# Glycoursodeoxycholic acid sulfate

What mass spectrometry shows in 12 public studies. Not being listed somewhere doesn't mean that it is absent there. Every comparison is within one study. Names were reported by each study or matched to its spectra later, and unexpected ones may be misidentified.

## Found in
  blood plasma (Homo sapiens): 7 studies
  blood serum (Homo sapiens): 3 studies
  urine (Homo sapiens): 2 studies
  meconium (Homo sapiens): 1 study
  feces (Homo sapiens): 1 study

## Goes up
  end-stage renal disease vs healthy [blood serum of adults]: 1.6-fold (n=68)